# Phenolic metabolites detected in dried Calea cuneifolia leaves

Dried leaves of Calea cuneifolia, a South American member of the daisy family, were extracted with aqueous ethanol. The extract was defatted with hexane and analysed by UHPLC high-resolution mass spectrometry. It was included in a screen of Asteraceae species for inhibitors of the Leishmania major enzyme dihydroorotate dehydrogenase. The list records which of a small panel of annotated compounds were detected, without amounts.

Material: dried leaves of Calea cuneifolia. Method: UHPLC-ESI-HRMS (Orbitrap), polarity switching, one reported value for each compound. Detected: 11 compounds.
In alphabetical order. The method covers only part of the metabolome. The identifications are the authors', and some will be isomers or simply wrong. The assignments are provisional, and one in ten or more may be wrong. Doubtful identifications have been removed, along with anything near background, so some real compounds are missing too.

- 1,5-Dicaffeoylquinic acid
- 3-O-Caffeoyl-2-(2-butyl)-2-hydroxybutanedioic acid
- 5-O-Feruloylquinic acid
- Cryptochlorogenic acid
- Isorhamnetin
- Kaempferol 3-O-rutinoside
- Methyl 5-O-caffeoylquinate
- Quercetin 3-O-arabinosyl-rhamnoside
- Quercetin 3-O-glucuronide
- Quinic acid
- Rutin

Detected compounds include quinic acid, caffeoyl- and feruloylquinic acid esters, the flavonol isorhamnetin, and quercetin and kaempferol glycosides such as rutin.